Title: Energy metabolites in virus-free Giardia duodenalis WB trophozoites

Trophozoites of the Giardia duodenalis WB isolate, which is free of Giardiavirus, were grown axenically in TYI-S-33 medium and harvested in log phase. A targeted LC-MS/MS panel covering glycolysis, the pentose phosphate pathway, nucleotides and amino acids was measured. Giardia is an anaerobic parasite that lacks conventional mitochondria (it retains only mitosomes) and relies on glycolysis and on an arginine dihydrolase pathway for energy.

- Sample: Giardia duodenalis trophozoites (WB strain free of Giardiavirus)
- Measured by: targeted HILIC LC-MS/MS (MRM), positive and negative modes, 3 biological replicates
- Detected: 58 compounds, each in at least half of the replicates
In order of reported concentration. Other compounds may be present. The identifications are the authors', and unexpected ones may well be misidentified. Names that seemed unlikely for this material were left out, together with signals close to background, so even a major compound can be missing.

1. Lysine
2. Serine
3. Leucine
4. Citrulline
5. Ornithine
6. Aspartic acid
7. Tyrosine
8. Threonine
9. 3-Phosphoglyceric acid
10. Alanine
11. Asparagine
12. Glutamic acid
13. Glucose
14. Sedoheptulose 7-phosphate
15. ATP
16. IMP
17. GTP
18. AMP
19. ADP
20. Glutamine
21. Glucose 6-phosphate
22. 6-Phosphogluconic acid
23. Phosphoenolpyruvic acid
24. Citric acid
25. Uracil
26. GDP
27. Gluconic acid
28. Adenine
29. Fructose 6-phosphate
30. Ribose 5-phosphate
31. Cystine
32. Erythrose 4-phosphate
33. NAD+
34. Glycerol 3-phosphate
35. 2-Oxoglutaric acid
36. Glyceric acid
37. Succinic acid
38. Dihydroxyacetone phosphate
39. Acetyl-CoA
40. UMP
41. Glycolic acid
42. Fumaric acid
43. Arginine
44. Argininosuccinic acid
45. 2-Hydroxyglutaric acid
46. Fructose 1,6-bisphosphate
47. NADPH
48. FMN
49. Guanosine
50. dCMP
51. dAMP
52. 2,3-Bisphosphoglyceric acid
53. UDP-N-acetylglucosamine
54. dTMP
55. Pyruvic acid
56. cAMP
57. Isocitric acid [detected in 2 of 3]
58. Inosine

Citrulline and ornithine rank among the most abundant compounds while arginine is low, which fits Giardia's arginine dihydrolase pathway converting arginine to citrulline and then ornithine. Amino acids dominate the top of the list. Because the cells grow in a rich medium containing glucose and peptone digests, some glucose and amino acid signal may come from residual medium.